Norcholic acid

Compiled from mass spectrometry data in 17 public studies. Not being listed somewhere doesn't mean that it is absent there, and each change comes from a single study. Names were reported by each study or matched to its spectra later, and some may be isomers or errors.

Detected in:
  feces (Homo sapiens) [6 studies]
  blood plasma (Homo sapiens) [2 studies]
  blood serum (Homo sapiens) [2 studies]
  feces (Mus musculus) [2 studies]
  umbilical cord blood (Homo sapiens) [1 study]
  colon contents (Mus musculus) [1 study]
  bile (Mus musculus) [1 study]
  cecal contents (Mus musculus) [1 study]
  liver (Mus musculus) [1 study]
  feces (Rattus norvegicus) [1 study]
  ileal contents (Rattus norvegicus) [1 study]

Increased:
  high-fat diet vs standard diet (18 weeks) [feces (colonic contents) of male Sprague-Dawley rats]: 14-fold (n=5)
  sulfasalazine 500 mg/kg vs vehicle, both with 3% DSS colitis [feces of male BALB/c mice]: 4.7-fold (n=8)
  inflammatory bowel disease vs healthy controls [human feces]: 2.8-fold (n=43)

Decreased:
  constant light vs normal light, both on a Western diet [gallbladder bile of mice fed a Western diet]: 2.4-fold (n=3)
  high-fat diet vs normal chow [cecal contents of male ICR mice]: 3.3-fold (n=6)
  cholestatic jaundice vs healthy [feces of human infants]: 63-fold (n=16)
  cholestatic jaundice vs impaired hepatic function [feces of human infants]: 20-fold (n=25)